## PE P-36:2

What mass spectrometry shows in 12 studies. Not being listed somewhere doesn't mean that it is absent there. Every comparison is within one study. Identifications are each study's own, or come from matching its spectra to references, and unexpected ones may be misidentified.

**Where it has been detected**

* heart (Mus musculus) [2 studies]
* skeletal muscle (Homo sapiens) [1 study]
* heart left ventricle (Homo sapiens) [1 study]
* breast milk (Homo sapiens) [1 study]
* blood plasma (Homo sapiens) [1 study]
* monocyte-derived macrophages (Homo sapiens with Mycobacterium tuberculosis) [1 study]
* liver (Mus musculus) [1 study]
* gastrocnemius muscle (Mus musculus) [1 study]
* brown adipose tissue (Mus musculus) [1 study]
* cerebral cortex (Mus musculus) [1 study]

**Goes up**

* antibody staining plus FACS sorting vs directly pelleted — thioglycollate-elicited peritoneal macrophages of 12-week-old C57BL/6 mice — 3.5× (n=5)